7-Dehydrocholesterol

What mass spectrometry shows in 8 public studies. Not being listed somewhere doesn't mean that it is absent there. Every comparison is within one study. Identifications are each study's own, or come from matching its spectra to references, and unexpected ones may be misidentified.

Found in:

liver (Aquarana catesbeiana): 1 study
antler tip mesenchyme (Cervus nippon): 1 study
feces (Homo sapiens): 1 study
glioma cells (Homo sapiens): 1 study
skin (Homo sapiens): 1 study
MCF-7 cells (Homo sapiens): 1 study
MDA-MB-231 cells (Homo sapiens): 1 study
anterior cortex (Mus musculus): 1 study
cerebellum (Mus musculus): 1 study
cerebral nuclei (Mus musculus): 1 study
hippocampus (Mus musculus): 1 study
diencephalon (Mus musculus): 1 study
medulla oblongata (Mus musculus): 1 study
midbrain (Mus musculus): 1 study
olfactory bulb (Mus musculus): 1 study
pons (Mus musculus): 1 study
posterior cortex (Mus musculus): 1 study
embryonic stem cells (Mus musculus): 1 study
embryonic fibroblasts (Mus musculus): 1 study

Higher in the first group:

immortalized mouse embryonic fibroblasts (Pkm2 floxed, Cre-ER); Pkm2 knockout (4-hydroxytamoxifen-induced Cre-ER) vs wild type: 2.3-fold (n=4)

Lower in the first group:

hippocampus of female C57BL/6J mice; 68 weeks vs 6 weeks of age: 2.1-fold (n=6)
midbrain of female C57BL/6J mice; 68 weeks vs 6 weeks of age: 1.9-fold (n=6)
pons of female C57BL/6J mice; 68 weeks vs 6 weeks of age: 2.4-fold (n=6)
skin biopsies from the lower leg of older human adults; acute wound edge day 1 vs unwounded skin: 1.9-fold (n=13)
skin biopsies from the lower leg of older human adults; acute wound edge day 7 vs unwounded skin: 1.7-fold (n=13)